# 3-Carboxypropyl trimethylammonium

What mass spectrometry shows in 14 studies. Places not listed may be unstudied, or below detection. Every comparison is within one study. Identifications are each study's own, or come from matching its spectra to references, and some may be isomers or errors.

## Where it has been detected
  blood (Homo sapiens): 5 studies
  blood plasma (Homo sapiens): 4 studies
  red blood cells (Homo sapiens): 3 studies
  feces (Mus musculus): 2 studies
  whole body (Anopheles coluzzii with Plasmodium falciparum): 1 study
  urine (Homo sapiens): 1 study
  blood (Mus musculus): 1 study
  dorsal skin (Mus musculus): 1 study
  liver (Mus musculus): 1 study
  C2C12 cells (Mus musculus): 1 study
  cultured cells (Schizosaccharomyces pombe): 1 study
  midgut (Sesamia inferens): 1 study
  cultured cells (Staphylococcus aureus): 1 study

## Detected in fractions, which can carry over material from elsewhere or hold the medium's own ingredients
  red blood cells, erythrocytes (Homo sapiens): 1 study

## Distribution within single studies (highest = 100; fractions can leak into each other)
  Homo sapiens: red blood cells 100, blood 78, blood plasma 20

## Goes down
  high-fat diet (NAFLD) vs standard chow, 12 weeks — blood serum of male C57BL/6 mice — 1.7-fold (n=9)

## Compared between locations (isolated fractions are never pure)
  plasma vs whole blood — Homo sapiens — 2.8-fold lower (n=4)
  liver vs dorsal skin, both after ethanol alone — Mus musculus — 1.7-fold higher (n=3)
  red blood cells vs plasma, after 10 h fasting — Homo sapiens — 5-fold higher (n=4)
  red blood cell fraction vs plasma — Homo sapiens — 3.4-fold higher (n=4)